Title: Plasma metabolites of untreated Beagle puppies at six weeks of age (positive-ion LC-MS)

Blood plasma was collected from six-week-old Beagle puppies given no antibiotics. They were the control group in work on early-life antibiotic exposure, gut microbiota and vaccine-induced antibody responses. Metabolites were extracted with cold methanol and profiled by untargeted reversed-phase liquid chromatography–mass spectrometry in positive ion mode, which favours choline lipids, amines and acylcarnitines.

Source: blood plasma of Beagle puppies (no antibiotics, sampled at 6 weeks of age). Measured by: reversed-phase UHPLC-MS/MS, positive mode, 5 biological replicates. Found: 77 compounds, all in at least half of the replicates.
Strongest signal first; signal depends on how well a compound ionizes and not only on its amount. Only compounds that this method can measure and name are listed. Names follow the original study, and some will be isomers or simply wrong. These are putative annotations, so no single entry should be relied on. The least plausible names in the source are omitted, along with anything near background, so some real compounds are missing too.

• PC 18:2_18:2
• LPC 18:2
• PC 18:1_18:1
• LPC 18:1
• LPC 20:4
• PC 16:0_16:0
• LPC 17:0
• LPC 22:6
• Proline
• Creatine
• Carnitine
• LPE 18:0
• CAR 2:0
• LPE 16:0
• LPE 20:4
• LPC O-16:0
• CAR 18:1
• PC 14:0_18:1  seen in 4 of 5
• LPC 14:0
• LPC 22:4
• LPC 15:0
• LPC 22:5
• PC 15:0_18:2
• CAR 18:2
• CAR 18:0
• ADMA
• CAR 16:0
• LPE 22:6
• Kynurenine
• MG 16:0
• LPE 18:1
• LPC P-16:0
• gamma-Glu-Leu
• Dimethylglycine
• Taurodeoxycholic acid
• Glycerophosphocholine
• Pipecolic acid
• LPC 20:1
• 1-Methylhistidine
• LPC O-18:0
• gamma-Glu-Phe
• CAR 5:0
• LPC 20:2
• LPE 22:5
• Indole-3-propionic acid
• CAR 16:1
• N6,N6,N6-Trimethyllysine
• MG 18:1
• CAR 4:0
• gamma-Glu-Met
• LPC 20:0
• CAR 14:1
• CAR 14:2
• gamma-Glu-Val
• CAR 14:0
• 12,13-DiHOME
• gamma-Glu-Tyr
• Sphinganine
• 1-Methylinosine
• CAR 12:1
• N-Acetylkynurenine
• Homoarginine
• Phe-Trp  seen in 4 of 5
• CAR 12:0
• CAR 10:0
• CAR 6:0
• CAR 8:0
• Xanthine  seen in 3 of 5
• Spermidine
• Cortisol
• Leu-Leu
• gamma-Glu-Glu
• Gly-His
• Biliverdin
• Xanthurenic acid
• Tyr-Lys
• Val-Tyr  seen in 3 of 5

Choline-containing phospholipids lead the list, especially PC 18:2_18:2, PC 18:1_18:1 and lysophosphatidylcholines carrying 18:2, 18:1 and 20:4 chains. Free carnitine and acetylcarnitine are accompanied by a long series of acylcarnitines from C4 to C18, which are intermediates of fatty acid transport into mitochondria. Several gamma-glutamyl dipeptides and the microbially derived indole-3-propionic acid are also detected.